== 9,10,11-Trihydroxy-12-octadecenoic acid ==

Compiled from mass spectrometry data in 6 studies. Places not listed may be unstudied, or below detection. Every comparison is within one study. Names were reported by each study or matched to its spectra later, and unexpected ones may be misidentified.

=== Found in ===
- leaf (Epimedium brevicornu)	1 study
- leaf (Epimedium brevicornu with Aspergillus cristatus)	1 study
- feces (Homo sapiens)	1 study
- bud (Lycium barbarum)	1 study
- leaf (Nicotiana tabacum)	1 study
- bark (Salix integra)	1 study
- bark (Salix miyabeana)	1 study
- flower (Salix songarica)	1 study
- leaf (Salix songarica)	1 study
- bark (Salix × jiangsuensis)	1 study